Title: PI 40:8

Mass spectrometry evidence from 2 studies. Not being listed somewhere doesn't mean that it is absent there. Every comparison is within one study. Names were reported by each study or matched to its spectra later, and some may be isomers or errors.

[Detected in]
  ovary (Mytilus edulis): 1 study
  testis (Mytilus edulis): 1 study

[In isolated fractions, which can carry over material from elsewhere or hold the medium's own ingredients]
  liver, microsomes (Gadus morhua): 1 study

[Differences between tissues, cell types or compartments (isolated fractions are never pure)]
  ovary vs testis [Mytilus edulis]: 14× higher (n=43)